== Positive-ion LC-MS lipid profile of blue mussel (Mytilus edulis complex) testis ==

Testes of adult blue mussels from a Scottish farmed population were sampled from wild and indoor-conditioned animals. Indoor conditioning was at constant 8 °C or on a ramp to 16 °C. A mantle lobe, where the mussel gonad develops, was taken, and sex was assigned by histology. Total lipid was analysed by reversed-phase LC-MS in positive-ion mode.

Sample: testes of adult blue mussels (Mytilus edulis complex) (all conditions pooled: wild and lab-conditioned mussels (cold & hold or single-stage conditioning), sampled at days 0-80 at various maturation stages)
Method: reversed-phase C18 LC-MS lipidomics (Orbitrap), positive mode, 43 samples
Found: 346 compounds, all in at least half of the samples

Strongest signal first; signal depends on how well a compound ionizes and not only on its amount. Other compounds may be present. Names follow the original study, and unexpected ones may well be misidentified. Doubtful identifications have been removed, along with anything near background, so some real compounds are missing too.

rank,compound,detected_in
1,PC 36:5,43/43
2,PC 38:6,43/43
3,CL 88:24,43/43
4,PC 40:6,43/43
5,PC 38:5,43/43
6,PE O-38:6,43/43
7,PC O-38:6 or PC P-38:5,43/43
8,PC 40:7,43/43
9,PC 36:4,43/43
10,PC 37:5,43/43
11,TG 58:11,43/43
12,TG 60:12,43/43
13,PC O-36:5,43/43
14,TG 56:7,43/43
15,PC 42:7,43/43
16,TG 54:6,43/43
17,PE O-40:7 or PE P-40:6,43/43
18,TG 58:8,43/43
19,TG 58:7,43/43
20,TG 56:6,43/43
21,TG 52:6,43/43
22,TG 60:8,43/43
23,TG 62:12,43/43
24,TG 58:10,43/43
25,PC 38:4,43/43
26,TG 62:16,43/43
27,PC 36:2,43/43
28,PC 34:1,43/43
29,PC 40:5,43/43
30,PC O-38:5,43/43
31,CAEP 34:2,43/43
32,TG 62:13,43/43
33,PC 34:4,43/43
34,TG 52:5,43/43
35,CAEP 36:3,43/43
36,PE 36:5,43/43
37,PC 32:1,43/43
38,PC O-40:6,43/43
39,TG 54:3,43/43
40,TG 64:13,43/43
41,PS 40:6,43/43
42,TG 60:11,43/43
43,PC 34:3,43/43
44,PC 35:5,43/43
45,TG 52:2,43/43
46,TG 50:2,43/43
47,TG 64:17,43/43
48,TG 62:11,43/43
49,TG 52:3,43/43
50,PE O-38:5,43/43
51,TG 60:15,43/43
52,PC O-39:6,43/43
53,PI 40:5,43/43
54,TG 55:7,43/43
55,PE O-40:6,43/43
56,PS O-40:7 or PS P-40:6,43/43
57,PC 42:8,43/43
58,TG 48:1,43/43
59,TG 56:3,43/43
60,TG 54:9,43/43
61,PE O-38:3 or PE P-38:2,43/43
62,TG 59:11,43/43
63,TG 57:7,43/43
64,TG 60:14,43/43
65,PC 42:6,43/43
66,CAEP 34:1,43/43
67,PC O-36:4 or PC P-36:3,43/43
68,TG O-60:11,43/43
69,TG 48:2,43/43
70,PI 40:6,43/43
71,PC O-34:5,43/43
72,PC 38:2,43/43
73,PC 36:1,43/43
74,TG 56:9,43/43
75,PS O-38:6 or PS P-38:5,43/43
76,TG 58:4,43/43
77,TG 60:7,43/43
78,PC O-37:6,43/43
79,TG 62:9,43/43
80,PC O-38:7 or PC P-38:6,43/43
81,TG 58:6,43/43
82,TG O-58:7,43/43
83,TG 50:1,43/43
84,TG 64:9,43/43
85,TG 62:15,43/43
86,TG 64:12,43/43
87,TG 57:8,43/43
88,TG 52:7,43/43
89,PC 35:4,43/43
90,TG 61:12,43/43
91,TG 58:3,43/43
92,PC O-36:6,43/43
93,PC 44:8,43/43
94,TG 56:4,43/43
95,TG 50:3,43/43
96,PE 37:5,43/43
97,PS O-40:3 or PS P-40:2,43/43
98,PC 39:7,43/43
99,PE 39:6,43/43
100,TG O-62:12,43/43
101,TG 64:10,43/43
102,TG 64:14,43/43
103,LPC 18:1,43/43
104,PS 38:5,43/43
105,PC 42:11,43/43
106,TG 60:4,43/43
107,TG O-60:8,43/43
108,PC 32:2,43/43
109,PC O-42:7 or PC P-42:6,43/43
110,TG 53:6,43/43
111,TG O-54:6,43/43
112,TG 60:5,43/43
113,TG 50:5,43/43
114,TG 66:14,43/43
115,PE 42:9,43/43
116,CAEP 36:2,43/43
117,PC 32:0,43/43
118,PE 40:7,43/43
119,TG 61:8,43/43
120,TG O-56:6,43/43
121,PS O-40:6 or PS P-40:5,43/43
122,PC 35:2,43/43
123,PC O-40:7,43/43
124,PE O-39:7 or PE P-39:6,43/43
125,TG O-62:8,43/43
126,TG 49:1,43/43
127,PC 40:4,43/43
128,LPC 20:1,43/43
129,TG 56:2,43/43
130,TG 53:3,43/43
131,TG 59:10,43/43
132,TG 46:1,43/43
133,PC 38:9,43/43
134,PC O-34:2,43/43
135,CAEP 35:1,43/43
136,TG 55:3,43/43
137,TG 61:11,43/43
138,PE 38:4,43/43
139,PC O-34:4,43/43
140,PS 39:6,43/43
141,PE 36:4,43/43
142,PS 38:6,43/43
143,TG O-58:8,43/43
144,TG 51:5,43/43
145,LPC 18:0,43/43
146,PE O-40:5,43/43
147,PC O-38:4,43/43
148,TG 48:0,43/43
149,TG O-58:10,43/43
150,PC 37:2,43/43
151,PE 42:7,43/43
152,TG 66:18,43/43
153,PC O-32:0,43/43
154,TG 64:16,43/43
155,PC O-32:1 or PC P-32:0,43/43
156,PE O-40:8 or PE P-40:7,43/43
157,PC O-40:3,43/43
158,CL 82:19,43/43
159,TG 55:5,43/43
160,TG 66:13,43/43
161,TG 54:10,43/43
162,TG 63:12,43/43
163,TG 66:10,43/43
164,CL 88:20,43/43
165,PE 40:3,43/43
166,TG 50:6,43/43
167,TG 62:5,43/43
168,LPC 22:6,43/43
169,TG 47:1,43/43
170,PS O-38:2 or PS P-38:1,43/43
171,CAEP 33:1,43/43
172,CL 86:19,42/43
173,PC O-36:2,43/43
174,PC 30:0,43/43
175,TG 57:4,43/43
176,PC O-30:0,43/43
177,PC 33:0,43/43
178,PC O-36:3 or PC P-36:2,43/43
179,PC 30:1,43/43
180,PC O-34:1 or PC P-34:0,43/43
181,TG 52:1,43/43
182,PE 40:9,43/43
183,PE O-38:2 or PE P-38:1,43/43
184,LPC 17:0,43/43
185,TG 61:13,43/43
186,PE O-36:5 or PE P-36:4,43/43
187,TG 46:0,43/43
188,PS 40:5,43/43
189,TG 64:15,43/43
190,PC 44:12,43/43
191,TG 62:6,43/43
192,TG 51:1,43/43
193,PI 42:7,43/43
194,PC 33:2,43/43
195,PE O-37:3 or PE P-37:2,43/43
196,TG 63:13,43/43
197,PC 42:5,43/43
198,PC 42:10,43/43
199,PC O-38:2 or PC P-38:1,43/43
200,TG 61:10,43/43
201,TG 63:9,43/43
202,PE O-36:6,43/43
203,TG 47:0,43/43
204,TG 54:1,43/43
205,PI 38:6,43/43
206,PS 42:7,43/43
207,TG 66:17,42/43
208,PC 37:1,43/43
209,TG 49:3,43/43
210,PC 32:3,43/43
211,LPC 20:2,43/43
212,PS O-38:3 or PS P-38:2,43/43
213,TG 50:0,43/43
214,PE-Cer 36:3,43/43
215,PC 31:1,43/43
216,PC O-42:6,43/43
217,TG 53:8,43/43
218,PC 38:1,43/43
219,TG 59:4,43/43
220,TG 66:11,43/43
221,PE O-42:4,43/43
222,CAEP 33:2,43/43
223,PC O-36:1 or PC P-36:0,43/43
224,PS 40:7,43/43
225,TG 66:15,43/43
226,Cer 34:1,43/43
227,TG 53:1,43/43
228,PE O-37:2 or PE P-37:1,43/43
229,TG O-62:11,43/43
230,CL 86:20,42/43
231,TG O-58:6,43/43
232,TG O-62:9,43/43
233,PE 44:8,43/43
234,TG O-56:5,43/43
235,TG 63:11,43/43
236,PC 31:0,43/43
237,PC O-35:4,43/43
238,LPC O-16:0,43/43
239,CL 88:21,43/43
240,TG O-55:6,43/43
241,TG O-56:4,43/43
242,PE 36:3,43/43
243,PE 36:2,43/43
244,PI 38:4,43/43
245,TG O-58:9,43/43
246,CL 84:19,43/43
247,PE O-39:3 or PE P-39:2,43/43
248,PC O-32:2 or PC P-32:1,43/43
249,PE 38:3,43/43
250,Cer 35:2,43/43
251,CL 84:18,41/43
252,PS O-40:4 or PS P-40:3,43/43
253,TG 58:2,43/43
254,TG O-54:3,43/43
255,PC O-40:4 or PC P-40:3,43/43
256,PE O-36:2,43/43
257,HexCer 39:2;O2,43/43
258,TG 59:5,43/43
259,TG 63:10,43/43
260,TG 68:9,43/43
261,TG 66:12,43/43
262,PE 35:5,43/43
263,LPC 15:0,43/43
264,TG 45:0,43/43
265,LPC 22:5,43/43
266,TG 66:16,42/43
267,PC 32:4,43/43
268,PE O-44:8,43/43
269,TG 56:12,43/43
270,LPC 19:1,43/43
271,TG 53:9,43/43
272,Cer 36:3,43/43
273,PC 28:0,43/43
274,PC O-32:3 or PC P-32:2,43/43
275,TG 68:11,42/43
276,TG 44:1,43/43
277,LPC 20:4,43/43
278,TG O-56:8,43/43
279,TG 64:5,43/43
280,TG O-58:4,43/43
281,LPC 17:1,43/43
282,PE O-44:7,43/43
283,PE O-42:5,43/43
284,TG 49:5,43/43
285,PC O-35:1,43/43
286,TG 49:4,43/43
287,TG 64:6,43/43
288,TG O-60:6,43/43
289,TG 44:0,43/43
290,Cer 34:3,43/43
291,PC 44:9,43/43
292,TG 61:5,43/43
293,TG 45:1,43/43
294,PC O-40:2 or PC P-40:1,43/43
295,TG 51:7,43/43
296,TG O-58:5,43/43
297,TG O-60:4,43/43
298,LPC O-16:1,43/43
299,TG 66:8,43/43
300,TG 61:14,43/43
301,TG O-52:2,43/43
302,TG O-55:5,43/43
303,LPC 18:2,43/43
304,PC O-30:1,43/43
305,TG 56:1,43/43
306,TG O-62:7,43/43
307,Cer 42:2,43/43
308,TG 57:12,43/43
309,LPC 22:2,43/43
310,LPC 14:0,43/43
311,PC O-39:2 or PC P-39:1,43/43
312,TG 48:6,43/43
313,TG 65:10,42/43
314,LPC O-18:0,43/43
315,Cer 34:2,43/43
316,Cer 35:1,43/43
317,PC 29:0,43/43
318,PC 44:11,42/43
319,PC O-39:3,43/43
320,PE O-34:2,43/43
321,PS 37:6,41/43
322,TG 68:8,43/43
323,PC O-35:3,43/43
324,LPC O-14:0,43/43
325,PI 40:4,41/43
326,PC O-38:1 or PC P-38:0,43/43
327,TG 63:7,43/43
328,TG O-52:1,43/43
329,LPC O-20:1 or LPC P-20:0,43/43
330,TG 61:6,43/43
331,TG 66:7,41/43
332,PI 40:7,43/43
333,TG 55:1,43/43
334,LPC O-18:1,43/43
335,TG 44:2,43/43
336,TG 45:2,43/43
337,TG 55:11,43/43
338,PC O-42:3,43/43
339,TG 47:3,43/43
340,TG 51:8,43/43
341,PC O-42:4,43/43
342,TG 49:6,43/43
343,TG 46:4,43/43
344,TG O-55:4,43/43
345,Cer 32:1,30/43
346,TG 53:10,42/43

Polyunsaturated PC species (36:5, 38:6, 40:6) and the cardiolipin CL 88:24 lead the list, and triacylglycerols rank lower. Ceramide aminoethylphosphonates (CAEP), sphingolipids typical of molluscs, are among the more intense species.